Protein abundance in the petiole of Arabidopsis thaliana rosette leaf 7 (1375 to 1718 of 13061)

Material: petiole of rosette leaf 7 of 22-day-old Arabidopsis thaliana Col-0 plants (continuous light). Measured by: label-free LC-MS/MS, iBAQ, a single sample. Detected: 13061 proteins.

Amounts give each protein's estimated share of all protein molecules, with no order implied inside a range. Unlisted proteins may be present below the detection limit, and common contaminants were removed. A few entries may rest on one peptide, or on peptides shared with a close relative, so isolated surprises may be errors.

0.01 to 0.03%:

| gene name | protein name |
| --- | --- |
| ABCE2 | ABC transporter E family member 2 |
| ABCF1 | ABC transporter F family member 1 |
| ABCI7 | Protein ABCI7, chloroplastic |
| ACX3 | Acyl-coenzyme A oxidase 3, peroxisomal |
| ADNT1 | Mitochondrial adenine nucleotide transporter ADNT1 |
| AGAL1 | Alpha-galactosidase 1 |
| AGT2 | Alanine--glyoxylate aminotransferase 2 homolog 1, mitochondrial |
| AHASS1 | Acetolactate synthase small subunit 1, chloroplastic |
| ALDH6B2 | Methylmalonate-semialdehyde dehydrogenase [acylating], mitochondrial |
| ALDH7B4 | Aldehyde dehydrogenase family 7 member B4 |
| ALY2 | THO complex subunit 4B |
| ANN2 | Annexin D2 |
| APP1 | Aminopeptidase P1 |
| ASB2 | Anthranilate synthase beta subunit 2, chloroplastic |
| At1g04420 | Aldo/keto reducatase family protein |
| At1g04430 | Probable methyltransferase PMT8 |
| At1g04680 | Probable pectate lyase 1 |
| At1g09740 | (thale cress) hypothetical protein |
| AT1G51400 |  |
| At1g53070 | Lectin-like protein At1g53070 |
| At1g65270 | ER membrane protein complex subunit 10 |
| At1g65820 | Glutathione S-transferase 3, mitochondrial |
| At1g72550 | Phenylalanine--tRNA ligase beta subunit, cytoplasmic |
| At2g03510 | Expressed protein |
| At2g18110 | Elongation factor 1-delta 2 |
| At2g20690 | Riboflavin synthase |
| At2g30620 | Histone H1.2 |
| At2g33210 | Chaperonin CPN60-like 1, mitochondrial |
| At2g35040 | MGS-like domain-containing protein |
| At2g44050 | 6,7-dimethyl-8-ribityllumazine synthase, chloroplastic |
| At2g44790 | Uclacyanin-2 |
| At3g05150 | Sugar transporter ERD6-like 8 |
| At3g05900 | Uncharacterized protein |
| At3g07470 | DUF538 family protein |
| At3g07680 | Transmembrane emp24 domain-containing protein p24beta2 |
| At3g22850 | (thale cress) hypothetical protein |
| AT3G52230 |  |
| At3g57890 | TBCC domain-containing protein 1 |
| At3g59780 | Rhodanese/Cell cycle control phosphatase superfamily protein |
| At3g60450 | Phosphoglycerate mutase family protein |
| At3g62110 | AT3g62110 |
| At4g05400 | At4g05400 |
| At4g08520 | Coatomer subunit zeta-3 |
| At4g10320 | Isoleucine--tRNA ligase, cytoplasmic |
| At4g13780 | Methionine--tRNA ligase, cytoplasmic |
| At4g17470 | Alpha/beta-Hydrolases superfamily protein |
| At4g21580 | Enoyl reductase (ER) domain-containing protein |
| At4g24780 | Probable pectate lyase 18 |
| At4g28440 | Uncharacterized protein At4g28440 |
| At4g29120 | Probable 3-hydroxyisobutyrate dehydrogenase-like 1, mitochondrial |
| At4g29680 | Alkaline-phosphatase-like family protein |
| At4g31530 | NAD(P)-binding domain-containing protein |
| At4g34950 | Uncharacterized protein |
| At5g13980 | Probable alpha-mannosidase At5g13980 |
| At5g14260 | Uncharacterized protein At5g14260 |
| At5g14590 | Isocitrate dehydrogenase [NADP], chloroplastic/mitochondrial |
| At5g20060 | Alpha/beta-Hydrolases superfamily protein |
| At5g24165 | (thale cress) hypothetical protein |
| At5g26710 | Glutamate--tRNA ligase, cytoplasmic |
| At5g39410 | Probable mitochondrial saccharopine dehydrogenase-like oxidoreductase At5g39410 |
| At5g40450 | Uncharacterized protein At5g40450 |
| AT5G41970 |  |
| At5g44320 | Eukaryotic translation initiation factor 3 subunit D |
| At5g44400 | Berberine bridge enzyme-like 26 |
| At5g45950 | GDSL esterase/lipase At5g45950 |
| At5g48900 | Probable pectate lyase 20 |
| At5g52970 | Thylakoid lumenal 15.0 kDa protein 2, chloroplastic |
| At5g57330 | glucose-6-phosphate 1-epimerase |
| AT5G59613 |  |
| AT5G60160 |  |
| ATP1 | Probable pterin-4-alpha-carbinolamine dehydratase, chloroplastic |
| ATP4 | ATP synthase protein MI25 |
| ATS1 | Glycerol-3-phosphate acyltransferase, chloroplastic |
| BCB | Blue copper protein |
| BG2 | Glucan endo-1,3-beta-glucosidase, acidic isoform |
| BGAL1 | Beta-galactosidase 1 |
| BGLU26 | Beta-glucosidase 26, peroxisomal |
| BIP1 | Heat shock 70 kDa protein BIP1 |
| BOLA4 | Protein BOLA4, chloroplastic/mitochondrial |
| CAD7 | Cinnamyl alcohol dehydrogenase 7 |
| CCB1 | Protein COFACTOR ASSEMBLY OF COMPLEX C SUBUNIT B CCB1, chloroplastic |
| CCR1 | Cinnamoyl-CoA reductase 1 |
| CCS | Copper chaperone for superoxide dismutase, chloroplastic/cytosolic |
| CER2 | Protein ECERIFERUM 2 |
| CHI1 | Chalcone--flavanone isomerase 1 |
| CHLH | Magnesium-chelatase subunit ChlH, chloroplastic |
| CIB22 | NADH dehydrogenase [ubiquinone] 1 beta subcomplex subunit 9 |
| CINV1 | Alkaline/neutral invertase CINV1 |
| CLB | Calcium-dependent lipid-binding protein |
| CLPR4 | ATP-dependent Clp protease proteolytic subunit-related protein 4, chloroplastic |
| CLPT1 | ATP-dependent Clp protease ATP-binding subunit CLPT1, chloroplastic |
| COR47 | Dehydrin COR47 |
| CSE | Caffeoylshikimate esterase |
| CYN | Cyanate hydratase |
| CYS4 | Cysteine proteinase inhibitor 4 |
| DAPB1 | 4-hydroxy-tetrahydrodipicolinate reductase 1, chloroplastic |
| DRG1 | Developmentally-regulated G-protein 1 |
| DRP1C | Phragmoplastin DRP1C |
| DVR | Divinyl chlorophyllide a 8-vinyl-reductase, chloroplastic |
| ECR | Very-long-chain enoyl-CoA reductase |
| EIF(ISO)4E | Eukaryotic translation initiation factor isoform 4E |
| EIF4A3 | Eukaryotic initiation factor 4A-III homolog |
| EMB2761 | Threonine--tRNA ligase, chloroplastic/mitochondrial 2 |
| EMB3004 | Bifunctional 3-dehydroquinate dehydratase/shikimate dehydrogenase, chloroplastic |
| ENODL17 | Early nodulin-like protein 17 |
| ENODL9 | Early nodulin-like protein 9 |
| EXPA4 | Expansin-A4 |
| F-ATMBP | Myrosinase-binding protein 2 |
| FAB2 | Stearoyl-[acyl-carrier-protein] 9-desaturase 7, chloroplastic |
| FBA4 | Fructose-bisphosphate aldolase 4, cytosolic |
| FKBP17-2 | Peptidyl-prolyl cis-trans isomerase FKBP17-2, chloroplastic |
| FMOGS-OX1 | Flavin-containing monooxygenase FMO GS-OX1 |
| FRO1 | NADH dehydrogenase [ubiquinone] iron-sulfur protein 4, mitochondrial |
| FTRA2 | Ferredoxin-thioredoxin reductase subunit A2, chloroplastic |
| FTSZ1 | Cell division protein FtsZ homolog 1, chloroplastic |
| FUM2 | Fumarate hydratase 2 |
| FYPP3 | Phytochrome-associated serine/threonine-protein phosphatase 3 |
| GASA1 | Gibberellin-regulated protein 1 |
| GATA | Glutamyl-tRNA(Gln) amidotransferase subunit A, chloroplastic/mitochondrial |
| GATB | Glutamyl-tRNA(Gln) amidotransferase subunit B, chloroplastic/mitochondrial |
| GBSS1 | Granule-bound starch synthase 1, chloroplastic/amyloplastic |
| GGCT2;3 | Gamma-glutamylcyclotransferase 2-3 |
| GGR | Heterodimeric geranylgeranyl pyrophosphate synthase small subunit, chloroplastic |
| GLYR2 | Glyoxylate/succinic semialdehyde reductase 2, chloroplastic |
| GSTL2 | Glutathione S-transferase L2, chloroplastic |
| GWD1 | Alpha-glucan water dikinase 1, chloroplastic |
| GWD3 | Phosphoglucan, water dikinase, chloroplastic |
| HCF101 | Fe-S cluster assembly factor HCF101, chloroplastic |
| HDT3 | Histone deacetylase HDT3 |
| HIR4 | Hypersensitive-induced response protein 4 |
| HP30-1 | Chloroplastic import inner membrane translocase subunit HP30-1 |
| IGPS | Indole-3-glycerol phosphate synthase, chloroplastic |
| ILL4 | IAA-amino acid hydrolase ILR1-like 4 |
| IPMS2 | 2-isopropylmalate synthase 2, chloroplastic |
| IPP1 | Isopentenyl-diphosphate Delta-isomerase I, chloroplastic |
| KCR1 | Very-long-chain 3-oxoacyl-CoA reductase 1 |
| KPNB1 | Importin subunit beta-1 |
| LIR1 | Light-regulated protein 1, chloroplastic |
| MBS2 | Protein METHYLENE BLUE SENSITIVITY 2 |
| MMT1 | Methionine S-methyltransferase |
| MPC1 | Mitochondrial pyruvate carrier 1 |
| MPC4 | Mitochondrial pyruvate carrier 4 |
| MPK3 | Mitogen-activated protein kinase 3 |
| MT-CYB | Cytochrome b |
| MVD1 | Diphosphomevalonate decarboxylase MVD1, peroxisomal |
| NAA15 | N-terminal acetyltransferase A complex auxiliary subunit NAA15 |
| ndhH | NAD(P)H-quinone oxidoreductase subunit H, chloroplastic |
| ndhI | NAD(P)H-quinone oxidoreductase subunit I, chloroplastic |
| ndhJ | NAD(P)H-quinone oxidoreductase subunit J, chloroplastic |
| ndhK | NAD(P)H-quinone oxidoreductase subunit K, chloroplastic |
| ndhO | NAD(P)H-quinone oxidoreductase subunit O, chloroplastic |
| ndhU | NAD(P)H-quinone oxidoreductase subunit U, chloroplastic |
| NHL3 | NDR1/HIN1-like protein 3 |
| NIFU1 | NifU-like protein 1, chloroplastic |
| NLP3 | Omega-amidase, chloroplastic |
| NOP56 |  |
| NRP1 | NAP1-related protein 1 |
| OOP | Organellar oligopeptidase A, chloroplastic/mitochondrial |
| OPR1 | 12-oxophytodienoate reductase 1 |
| OVA6 | Proline--tRNA ligase, chloroplastic/mitochondrial |
| OXP1 | 5-oxoprolinase 1 |
| PAA1 | Proteasome subunit alpha type-6-A |
| PAE12 | Pectin acetylesterase 12 |
| PAI1 | N-(5'-phosphoribosyl)anthranilate isomerase 1, chloroplastic |
| PAP4 | Probable plastid-lipid-associated protein 4, chloroplastic |
| PATL4 | Patellin-4 |
| PDF2.3 | Defensin-like protein 1 |
| PIP1.4 | Probable aquaporin PIP1-4 |
| PK | Pyridoxal kinase |
| PLC2 | Phosphoinositide phospholipase C 2 |
| PMD2 | Peroxisomal and mitochondrial division factor 2 |
| PNP1 | Polyribonucleotide nucleotidyltransferase 1, chloroplastic |
| PNSB1 | Photosynthetic NDH subunit of subcomplex B 1, chloroplastic |
| PNSL4 | Photosynthetic NDH subunit of lumenal location 4, chloroplastic |
| PPD3 | PsbP domain-containing protein 3, chloroplastic |
| PSL5 | Probable glucan 1,3-alpha-glucosidase |
| PYD3 | Beta-ureidopropionase |
| RABA4A | Ras-related protein RABA4a |
| RAD23C | Ubiquitin receptor RAD23c |
| RAD52-2 | DNA repair RAD52-like protein 2, chloroplastic |
| RANBP1B | Ran-binding protein 1 homolog b |
| RH11 | DEAD-box ATP-dependent RNA helicase 11 |
| RH3 | DEAD-box ATP-dependent RNA helicase 3, chloroplastic |
| RHD3 | Protein ROOT HAIR DEFECTIVE 3 |
| RPL13D | Large ribosomal subunit protein eL13x |
| rpl20 | Large ribosomal subunit protein bL20c |
| RPL24B | Large ribosomal subunit protein eL24y |
| RPL28 | Large ribosomal subunit protein bL28c |
| RPL31B | Large ribosomal subunit protein eL31y |
| RPL35AC | Large ribosomal subunit protein eL33y |
| RPN7 | 26S proteasome non-ATPase regulatory subunit 6 homolog |
| RPN8A | 26S proteasome non-ATPase regulatory subunit 7 homolog A |
| RPS20 | Small ribosomal subunit protein bS20c |
| SBE2.2 | 1,4-alpha-glucan-branching enzyme 2-2, chloroplastic/amyloplastic |
| SDH5 | Succinate dehydrogenase subunit 5, mitochondrial |
| SEC23F | Protein transport protein SEC23 F |
| SEC31B | Protein transport protein SEC31 homolog B |
| SEOA | Protein SIEVE ELEMENT OCCLUSION A |
| SHM2 | Serine hydroxymethyltransferase 2, mitochondrial |
| SMD3B | Small nuclear ribonucleoprotein SmD3b |
| SOQ1 | Protein SUPPRESSOR OF QUENCHING 1, chloroplastic |
| SOX | Sulfite oxidase |
| SPS1 | Sucrose-phosphate synthase 1 |
| SR34 | Serine/arginine-rich-splicing factor SR34 |
| SUFE1 | SufE-like protein 1, chloroplastic/mitochondrial |
| TIF3H1 | Eukaryotic translation initiation factor 3 subunit H |
| TIF4A-2 | Eukaryotic initiation factor 4A-2 |
| TOC33 | Translocase of chloroplast 33, chloroplastic |
| TUBB1 | Tubulin beta-1 chain |
| TUBB9 | Tubulin beta-9 chain |
| UBC30 | Ubiquitin-conjugating enzyme E2 30 |
| UBP13 | Ubiquitin C-terminal hydrolase 13 |
| UBP6 | Ubiquitin carboxyl-terminal hydrolase 6 |
| UGE1 | Bifunctional UDP-glucose 4-epimerase and UDP-xylose 4-epimerase 1 |
| UGT72B1 | UDP-glycosyltransferase 72B1 |
| VAMP711 | Vesicle-associated membrane protein 711 |
| VDE1 | Violaxanthin de-epoxidase, chloroplastic |
| VTC4 | Inositol-phosphate phosphatase |
| XTH6 | Probable xyloglucan endotransglucosylase/hydrolase protein 6 |
| YCF54 | Protein YCF54, chloroplastic |
| ZDS1 | Zeta-carotene desaturase, chloroplastic/chromoplastic |
| ZEP | Zeaxanthin epoxidase, chloroplastic |

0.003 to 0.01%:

| symbol | description |
| --- | --- |
| ABCI8 | Iron-sulfur cluster assembly SufBD family protein ABCI8, chloroplastic |
| ACX1 | Peroxisomal acyl-coenzyme A oxidase 1 |
| AKR4C10 | Aldo-keto reductase family 4 member C10 |
| AMI1 | Amidase 1 |
| ARF3 | ADP-ribosylation factor 3 |
| ASE2 | Amidophosphoribosyltransferase 2, chloroplastic |
| ASNAP2 | Alpha-soluble NSF attachment protein 2 |
| At1g07750 | AT1G07750 protein |
| At1g08160 | Uncharacterized protein At1g08160 |
| At1g11930 | Pyridoxal phosphate homeostasis protein |
| At1g16350 | Inosine-5'-monophosphate dehydrogenase 2 |
| At1g17220 | Translation initiation factor IF-2, chloroplastic |
| AT1G29250 |  |
| At2g21390 | Coatomer subunit alpha-2 |
| At2g33845 | Expressed protein |
| At2g39855 | Uncharacterized protein |
| At2g45990 | Ribosomal RNA small subunit methyltransferase G |
| At3g02200 | Eukaryotic translation initiation factor 3 subunit M |
| At3g02760 | Histidine--tRNA ligase, cytoplasmic |
| At3g04600 | Tryptophan--tRNA ligase, cytoplasmic |
| At3g07460 | Transmembrane protein |
| At3g11800 | (thale cress) hypothetical protein |
| AT3G23700 |  |
| At3g44330 | Nicalin |
| AT3G47800 |  |
| At3g53180 | Nodulin / glutamate-ammonia ligase-like protein |
| AT4G10060 |  |
| At4g18810 | NAD(P)-binding Rossmann-fold superfamily protein |
| At4g23895 | AT4G23895 protein |
| At4g29480 | (thale cress) hypothetical protein |
| At4g29870 | At4g29870 |
| At4g39280 | Phenylalanine--tRNA ligase alpha subunit, cytoplasmic |
| At5g11560 | ER membrane protein complex subunit 1 |
| At5g17530 | phosphoglucomutase (alpha-D-glucose-1,6-bisphosphate-dependent) |
| AT5G25757 |  |
| At5g36230 | ARM repeat superfamily protein |
| At5g38980 | At5g38980 |
| At5g53140 | Probable protein phosphatase 2C 76 |
| At5g54750 | Trafficking protein particle complex subunit |
| ATR2 | NADPH--cytochrome P450 reductase 2 |
| BAG7 | BAG family molecular chaperone regulator 7 |
| BXL1 | Beta-D-xylosidase 1 |
| CBSX2 | CBS domain-containing protein CBSX2, chloroplastic |
| CJD1 | Protein CHLOROPLAST J-LIKE DOMAIN 1, chloroplastic |
| CML27 | Probable calcium-binding protein CML27 |
| CSP2 | Cold shock protein 2 |
| CSY2 | Citrate synthase 2, peroxisomal |
| CYP28 | Peptidyl-prolyl cis-trans isomerase CYP28, chloroplastic |
| CYSTM8 | Protein CYSTEINE-RICH TRANSMEMBRANE MODULE 8 |
| DAAT | D-amino-acid transaminase, chloroplastic |
| DIR6 | Dirigent protein 6 |
| DRP1E | Phragmoplastin DRP1E |
| DRT102 | DNA damage-repair/toleration protein DRT102 |
| DSK2B | Ubiquitin domain-containing protein DSK2b |
| EIF2B | Eukaryotic translation initiation factor 2 subunit beta |
| EMB86 | Alanine--tRNA ligase, chloroplastic/mitochondrial |
| EXPA6 | Expansin-A6 |
| FER1 | Ferritin-1, chloroplastic |
| FER3 | Ferritin-3, chloroplastic |
| FKBP19 | Peptidyl-prolyl cis-trans isomerase FKBP19, chloroplastic |
| FTSZ2-1 | Cell division protein FtsZ homolog 2-1, chloroplastic |
| G6PD6 | Glucose-6-phosphate 1-dehydrogenase 6, cytoplasmic |
| GGPPS1 | Heterodimeric geranylgeranyl pyrophosphate synthase large subunit 1, chloroplastic |
| GLPK | Glycerol kinase |
| GNAT8 | GCN5-related N-acetyltransferase 8 |
| HISN4 | Imidazole glycerol phosphate synthase hisHF, chloroplastic |
| HSP90-6 | Heat shock protein 90-6, mitochondrial |
| IMPL1 | Phosphatase IMPL1, chloroplastic |
| IPS1 | Inositol-3-phosphate synthase isozyme 1 |
| JAL16 | Jacalin-related lectin 16 |
| KIN14F | Kinesin-like protein KIN-14F |
| LACS8 | Long chain acyl-CoA synthetase 8 |
| LGALDH | L-galactose dehydrogenase |
| LQY1 | Protein disulfide-isomerase LQY1, chloroplastic |
| LSM2 | Sm-like protein LSM2 |
| MAP2B | Methionine aminopeptidase 2B |
| MAP65-1 | 65-kDa microtubule-associated protein 1 |
| MES3 | Methylesterase 3 |
| MIRO1 | Mitochondrial Rho GTPase 1 |
| NOP5-2 | Probable nucleolar protein 5-2 |
| NSP2 | Thiohydroximate-O-sulfate sulfur/sulfate-lyase (nitrile-forming) NSP2 |
| NUCL1 | Nucleolin 1 |
| NUDT3 | Nudix hydrolase 3 |
| NUDT7 | Nudix hydrolase 7 |
| OST1A | Dolichyl-diphosphooligosaccharide--protein glycosyltransferase subunit 1A |
| OST3B | Probable dolichyl-diphosphooligosaccharide--protein glycosyltransferase subunit 3B |
| P4H4 | Probable prolyl 4-hydroxylase 4 |
| PDCB4 | PLASMODESMATA CALLOSE-BINDING PROTEIN 4 |
| PDIL5-2 | Protein disulfide-isomerase 5-2 |
| PEX11D | Peroxisomal membrane protein 11D |
| PHB1 | Prohibitin-1, mitochondrial |
| PHB6 | Prohibitin-6, mitochondrial |
| PNSL1 | Photosynthetic NDH subunit of lumenal location 1, chloroplastic |
| PPD6 | PsbP domain-containing protein 6, chloroplastic |
| PPT1 | Phosphoenolpyruvate/phosphate translocator 1, chloroplastic |
| PRA1B2 | PRA1 family protein B2 |
| RABA1E | Ras-related protein RABA1e |
| RABG3A | Ras-related protein RABG3a |
| REC2 | Protein REDUCED CHLOROPLAST COVERAGE 2 |
| rpl32 | Large ribosomal subunit protein bL32c |
| RPN5A | 26S proteasome non-ATPase regulatory subunit 12 homolog A |
| rpoA | DNA-directed RNA polymerase subunit alpha |
| RPP3A | Large ribosomal subunit protein P3z |
| RPS6A | Small ribosomal subunit protein eS6z |
| SCPL49 | Serine carboxypeptidase-like 49 |
| SCY1 | Preprotein translocase subunit SCY1, chloroplastic |
| SEC13B | Protein transport protein SEC13 homolog B |
| SEC61G2 |  |
| SFR2 | Galactolipid galactosyltransferase SFR2, chloroplastic |
| SKD1 | Protein SUPPRESSOR OF K(+) TRANSPORT GROWTH DEFECT 1 |
| SUS1 | Sucrose synthase 1 |
| TAT | Tyrosine aminotransferase |
| TMN1 | Transmembrane 9 superfamily member 1 |
| TWN2 | Valine--tRNA ligase, mitochondrial 1 |
| UBP2 | Ubiquitin carboxyl-terminal hydrolase 2 |
| UCH3 | Ubiquitin carboxyl-terminal hydrolase 3 |
| UGT78D2 | Flavonol 3-O-glucosyltransferase |
| UVR8 | Ultraviolet-B receptor UVR8 |
| VAMP713 | Vesicle-associated membrane protein 713 |
| WHY3 | Single-stranded DNA-binding protein WHY3, chloroplastic |
| XTH32 | Probable xyloglucan endotransglucosylase/hydrolase protein 32 |
| Y14 | RNA-binding protein Y14 |